# Hemolymph serum metabolites of blue-claw male giant freshwater prawns (Macrobrachium rosenbergii) at 100 days post-stocking, positive ion mode

Males of the giant freshwater prawn differentiate into dominant blue-claw, intermediate orange-claw and subordinate small-male morphotypes, which are distinguished by claw color, spination, growth and behavior. Hemolymph serum from blue-claw males sampled 100 days after stocking was extracted with acetonitrile–methanol and analysed by reverse-phase liquid chromatography–mass spectrometry in positive ion mode.

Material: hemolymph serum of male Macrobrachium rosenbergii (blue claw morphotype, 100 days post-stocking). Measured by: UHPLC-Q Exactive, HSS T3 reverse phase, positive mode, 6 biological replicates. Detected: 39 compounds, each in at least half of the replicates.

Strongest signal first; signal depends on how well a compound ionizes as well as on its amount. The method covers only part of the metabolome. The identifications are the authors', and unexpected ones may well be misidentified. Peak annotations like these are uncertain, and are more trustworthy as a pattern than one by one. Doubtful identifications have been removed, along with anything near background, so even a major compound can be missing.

| Rank | Name |
| --- | --- |
| 1 | Betaine |
| 2 | LPC 16:0 |
| 3 | LPC 18:1 |
| 4 | Valine |
| 5 | CAR 3:0 |
| 6 | Pantothenic acid |
| 7 | LPC 16:1 |
| 8 | Carnitine |
| 9 | Uracil |
| 10 | Methionine |
| 11 | LPC 22:6 |
| 12 | LPC 14:0 |
| 13 | Choline |
| 14 | Alanine |
| 15 | LPE 16:0 |
| 16 | LPE 22:6 |
| 17 | LPE 18:1 |
| 18 | LPC 20:4 |
| 19 | Trimethylamine N-oxide |
| 20 | CAR 4:0 |
| 21 | Methionine sulfoxide |
| 22 | Riboflavin |
| 23 | Threonine |
| 24 | Phosphocholine |
| 25 | 2-Methylbutyrylcarnitine |
| 26 | Histidine |
| 27 | Gly-Pro |
| 28 | Ornithine |
| 29 | 5'-Methylthioadenosine |
| 30 | Glycerophosphocholine |
| 31 | CAR 6:0 |
| 32 | Spermidine |
| 33 | Adenosine |
| 34 | Gly-Leu |
| 35 | Gly-Ile |
| 36 | Glu-Val |
| 37 | CAR 12:0 |
| 38 | S-Adenosylhomocysteine |
| 39 | Cadaverine |

The osmolyte betaine leads the list, and trimethylamine N-oxide, choline, phosphocholine and glycerophosphocholine are also detected. Lysophosphatidylcholines dominate the lipid signal. Carnitine and short-chain acylcarnitines such as propionylcarnitine (CAR 3:0) are prominent, reflecting fatty acid and amino acid oxidation.